Title: Metabolites annotated in serum of aged Wistar rats (HILIC LC-MS, negative ion mode)

Serum came from 21-month-old male Wistar rats, pooled across three groups. Over 18 months the groups had been given the Ayurvedic gooseberry preparation Amalaki rasayana or a ghee-and-honey vehicle orally, or were left untreated. Polar metabolites were separated by hydrophilic interaction chromatography and annotated by accurate mass against a metabolome database.

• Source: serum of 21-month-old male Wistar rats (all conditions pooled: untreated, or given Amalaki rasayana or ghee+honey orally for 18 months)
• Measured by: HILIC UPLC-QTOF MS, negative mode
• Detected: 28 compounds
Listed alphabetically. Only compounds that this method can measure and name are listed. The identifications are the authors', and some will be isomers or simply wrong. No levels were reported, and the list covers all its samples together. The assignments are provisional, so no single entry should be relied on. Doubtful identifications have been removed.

3-Methoxy-4-hydroxyphenylglycol sulfate; 9,10-DiHOME; Bilirubin; Catechol sulfate; Glycerophosphoethanolamine; Hexadecanedioic acid; LPC 14:0; LPC 15:0; LPC 16:0; LPC 16:1.
LPC 17:0; LPC 18:1; LPC 18:2; LPC 18:3; LPC 20:4; LPC 20:5; LPC 22:6; LPE 16:0; LPE 18:1; LPE 18:2.
LPE 20:4; LPI 20:4; Lysine; p-Cresol sulfate; Phenol sulfate; Taurocholic acid; Tauroursodeoxycholic acid; Tryptophan.

Several aryl sulfates were annotated: p-cresol sulfate, phenol sulfate and catechol sulfate, which largely derive from gut microbial metabolism of dietary aromatics. A sulfated noradrenaline breakdown product, 3-methoxy-4-hydroxyphenylglycol sulfate, was also annotated. Lysophospholipids and taurine-conjugated bile acids make up much of the rest.